# Elaidic acid

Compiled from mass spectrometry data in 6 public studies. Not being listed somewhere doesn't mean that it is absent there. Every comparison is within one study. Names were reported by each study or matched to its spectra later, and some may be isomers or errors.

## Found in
- blood plasma (Bos taurus) | 1 study
- rumen fluid (Bos taurus) | 1 study
- blood serum (Homo sapiens) | 1 study
- cecal contents (Mus musculus) | 1 study
- rumen fluid (Ovis aries) | 1 study
- rumen contents (Ovis aries) | 1 study